# Metabolites in Prunus mume rootstock roots under a grafted 'Longyan' scion (positive-ion LC-MS)

'Longyan' Japanese apricot scions were grafted onto P. mume rootstock cuttings, a combination that produces dwarfed plants compared with grafting onto peach. Roots were sampled 125 days after grafting and analysed by untargeted reverse-phase LC-MS in positive ion mode.

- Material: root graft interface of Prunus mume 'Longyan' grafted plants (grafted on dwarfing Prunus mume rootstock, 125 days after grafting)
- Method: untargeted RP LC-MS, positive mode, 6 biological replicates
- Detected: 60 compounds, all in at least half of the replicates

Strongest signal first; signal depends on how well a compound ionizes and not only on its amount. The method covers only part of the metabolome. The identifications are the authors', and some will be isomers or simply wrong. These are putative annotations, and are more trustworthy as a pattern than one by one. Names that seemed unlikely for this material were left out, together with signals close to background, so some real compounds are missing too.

| rank | metabolite |
| --- | --- |
| 1 | Arginine |
| 2 | LPC 18:2 |
| 3 | LPE 18:2 |
| 4 | LPC 18:3 |
| 5 | Amygdalin |
| 6 | Tryptophan |
| 7 | MG 18:0 |
| 8 | Phenylalanine |
| 9 | LPE 18:3 |
| 10 | Pro-Leu |
| 11 | alpha-Linolenic acid |
| 12 | Ursolic acid |
| 13 | LPE 18:1 |
| 14 | Syringic acid |
| 15 | MG 18:1 |
| 16 | Pipecolic acid |
| 17 | LPI 18:2 |
| 18 | Vanillic acid |
| 19 | 4-Hydroxybenzoic acid |
| 20 | Guanosine |
| 21 | Naringenin |
| 22 | Procyanidin B1 |
| 23 | 5'-Methylthioadenosine |
| 24 | Phytosphingosine |
| 25 | Asparagine |
| 26 | Histidine |
| 27 | Adenine |
| 28 | Val-Pro |
| 29 | Astragalin |
| 30 | Gly-Arg |
| 31 | Val-Ser |
| 32 | Glu-Asp |
| 33 | Glutamine |
| 34 | Citrulline |
| 35 | Maslinic acid |
| 36 | Lysine |
| 37 | Diosmetin |
| 38 | Asp-Gln |
| 39 | Kaempferol |
| 40 | Ribulose 5-phosphate |
| 41 | Glycerophosphocholine |
| 42 | Leu-Pro |
| 43 | Taxifolin |
| 44 | Asp-Leu |
| 45 | Allantoic acid |
| 46 | 2-Aminoadipic acid |
| 47 | Hypoxanthine |
| 48 | Xanthine |
| 49 | FMN |
| 50 | Ascorbic acid |
| 51 | Palmitoleic acid |
| 52 | Glucose 1-phosphate |
| 53 | Asp-Pro |
| 54 | Jasmonic acid |
| 55 | Tyr-Thr |
| 56 | Glu-Glu |
| 57 | Abscisic acid |
| 58 | Glutathione disulfide |
| 59 | Gln-Gln |
| 60 | Methionine |

Arginine, a typical nitrogen reserve in Rosaceae roots, is the top entry. Lysophospholipids with linoleoyl and linolenoyl chains (LPC 18:2, LPE 18:2, LPC 18:3) follow. Amygdalin, tryptophan and phenylalanine are also prominent.